Metabolites detected in cecal contents of commercial broiler chickens

Cecal contents were collected from broiler chickens on a commercial farm, fed either a standard diet or the same diet with 10 g/kg natural zeolite, and profiled by untargeted reverse-phase LC-MS in positive and negative ion modes. Zeolites are porous aluminosilicate minerals with ion-exchange and adsorptive properties that are used as feed additives. In birds the paired ceca are the main site of microbial fermentation, so their contents hold host secretions, dietary residues and products of the gut microbiota. The names here are pooled across both diets.

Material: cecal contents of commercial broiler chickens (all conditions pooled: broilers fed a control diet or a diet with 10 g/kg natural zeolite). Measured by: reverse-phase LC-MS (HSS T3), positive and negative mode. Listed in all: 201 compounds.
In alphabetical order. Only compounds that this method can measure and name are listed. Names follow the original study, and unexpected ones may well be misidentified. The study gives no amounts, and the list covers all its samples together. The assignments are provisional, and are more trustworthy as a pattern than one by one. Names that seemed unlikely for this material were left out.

- 1-Methylguanosine
- 12,13-DiHOME
- 12-Ketolithocholic acid
- 13-HODE
- 2-Hydroxy-3-methylpentanoic acid
- 2-Hydroxyglutaric acid
- 2-Hydroxyisobutyric acid
- 2-Isopropylmalic acid
- 2-Oxobutanoic acid
- 2-Oxoglutaric acid
- 2-Pyrrolidinone
- 3,4-Dihydroxyphenylacetic acid
- 3-(3-Hydroxyphenyl)propanoic acid
- 3-Aminoisobutyric acid
- 3-Hydroxy-3-methylglutaric acid
- 3-Hydroxybenzoic acid
- 3-Hydroxydecanoic acid
- 3-Hydroxydodecanoic acid
- 3-Hydroxyhexadecanoic acid
- 3-Hydroxymyristic acid
- 3-Methyl-2-oxovaleric acid
- 4-Aminobenzoic acid
- 4-Hydroxybenzaldehyde
- 4-Hydroxybenzoic acid
- 4-Hydroxycinnamic acid
- 4-Hydroxyphenylacetic acid
- 4-Hydroxyphenylpyruvic acid
- 4-Hydroxyproline
- 5'-Methylthioadenosine
- 5-Hydroxyindoleacetic acid
- 7-Ketolithocholic acid
- 7-Methylguanine
- Adenine
- Adenosine
- Adipic acid
- Alanine
- alpha-Linolenic acid
- Arachidonic acid
- Arginine
- Aspartic acid
- Azelaic acid
- Benzoic acid
- Betaine
- Butyric acid
- Capric acid
- Caproic acid
- Caprylic acid
- CAR 16:0
- CAR 18:0
- CAR 2:0
- CAR 3:0
- Chenodeoxycholic acid
- Cholic acid
- Choline
- Creatine
- Cyclo(Leu-Pro)
- Cyclo(Pro-Val)
- Cytidine
- Cytosine
- Deoxyadenosine
- Deoxyguanosine
- Deoxyinosine
- Deoxyuridine
- Dihomo-gamma-linolenic acid
- Dihydroferulic acid
- Docosapentaenoic acid
- dTMP
- Enterolactone
- EPA
- FA 20:1
- FA 20:2
- FA 22:6
- FAD
- FMN
- Fructose
- Fumaric acid
- GABA
- Genistein
- Gln-Tyr
- Glu-Tyr
- Glutamic acid
- Glutaric acid
- Glyceric acid
- Glycine
- Glycolic acid
- Guanine
- Guanosine
- Heptadecanoic acid
- Hippuric acid
- Hydrocinnamic acid
- Hydroxyisocaproic acid
- Hypoxanthine
- Ile-Leu
- Ile-Pro
- Ile-Tyr
- Indole-3-acetic acid
- Indole-3-carboxaldehyde
- Indole-3-carboxylic acid
- Indole-3-propionic acid
- Indoleacrylic acid
- Inosine
- Isoleucine
- Isolithocholic acid
- Isovaleric acid
- Kynurenic acid
- Lactic acid
- Lauric acid
- Leu-Asp
- Leu-Tyr
- Leucine
- Linoleic acid
- Lithocholic acid
- LPC 14:0
- LPC 16:0
- LPC 16:1
- LPC 18:0
- LPC 18:1
- LPC 18:2
- LPC 20:4
- LPE 14:0
- LPE 16:0
- LPE 16:1
- LPE 18:0
- LPE 18:1
- LPE 18:2
- LPE 20:4
- LPG 16:0
- LPI 18:0
- Lys-Tyr
- Lysine
- Malic acid
- Maltose
- Met-Glu
- Methionine
- MG 18:0
- MG 18:2
- Myristic acid
- N-Acetylcadaverine
- N-Acetylglucosamine
- N-Acetylglutamic acid
- N-Acetylneuraminic acid
- N1-Acetylspermidine
- Nicotinamide
- Nicotinic acid
- Oleamide
- Oleic acid
- Oleoyl ethanolamide
- Ornithine
- Oxalic acid
- Oxindole-3-acetic acid
- Palmitamide
- Palmitic acid
- Palmitoleic acid
- Palmitoylethanolamide
- Pantothenic acid
- PC 16:0_18:1
- PC 18:1_18:1
- PC 18:1_18:2
- PC 18:1_20:4
- PC 18:2_18:2
- PC 38:4
- Pentadecanoic acid
- Phe-Gly
- Phe-Pro
- Phenol sulfate
- Phenylacetic acid
- Phenylalanine
- Phenylpyruvic acid
- Phosphate
- Pipecolic acid
- Pro-Leu
- Pro-Pro
- Proline
- Propionic acid
- Protocatechuic acid
- Pyridoxine
- Pyroglutamic acid
- Quinic acid
- Riboflavin
- Ser-Phe
- Serine
- Soyasaponin I
- Sphinganine
- Sphingosine
- Stearic acid
- Suberic acid
- Taurine
- Thiamine
- Thymidine
- Thymine
- Tryptamine
- Tryptophan
- Tyrosine
- Uracil
- Uric acid
- Uridine
- Urocanic acid
- Valeric acid
- Valine
- Xanthine
- Xanthurenic acid

Several secondary bile acids appear, including lithocholic, isolithocholic, 7-ketolithocholic and 12-ketolithocholic acids, which gut bacteria form from the primary bile acids cholic and chenodeoxycholic acid, also listed. Microbial tryptophan catabolites such as indole-3-propionic acid, indole-3-acetic acid and indole-3-carboxaldehyde are present, along with plant-derived compounds like genistein and soyasaponin I and the lignan metabolite enterolactone, consistent with soybean and other plant ingredients in the feed. No amounts were given, so the list shows what was identified, not how abundant each compound is.